## Metabolites annotated in stem tissue of young green ash (Fraxinus pennsylvanica) trees

Stem sections containing the vascular cambium, phloem, cork cambium and ray parenchyma were taken from young green ash trees grown from seed of three families. Some trees had been infested with emerald ash borer eggs eight weeks earlier, and the larvae of this invasive beetle feed in the phloem. Others were left uninfested. Frozen, ground tissue was extracted with organic solvent and profiled by reverse-phase liquid chromatography with high-resolution mass spectrometry in positive ion mode. Compounds were annotated from accurate mass, isotope pattern and fragmentation spectra.

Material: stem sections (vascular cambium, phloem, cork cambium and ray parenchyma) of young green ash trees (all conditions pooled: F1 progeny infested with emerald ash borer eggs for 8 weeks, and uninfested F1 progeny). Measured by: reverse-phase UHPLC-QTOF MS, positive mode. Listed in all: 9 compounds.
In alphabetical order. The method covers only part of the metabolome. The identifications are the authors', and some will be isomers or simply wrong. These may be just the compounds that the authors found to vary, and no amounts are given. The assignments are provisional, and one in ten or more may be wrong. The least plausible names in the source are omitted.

Acteoside
Apigenin
Choline
Hexitol
Hydroxyligstroside
Nuzhenide (tentative)
Salidroside
Secoxyloganin
Trihexose

Several of the names are secoiridoid glucosides (secoxyloganin, hydroxyligstroside and, tentatively, nuzhenide) or phenylethanoid glycosides (acteoside, salidroside), two compound classes characteristic of the olive family, to which ash belongs. The hexitol and trihexose annotations are sugar-alcohol and sugar assignments by composition, and the specific isomers were not resolved.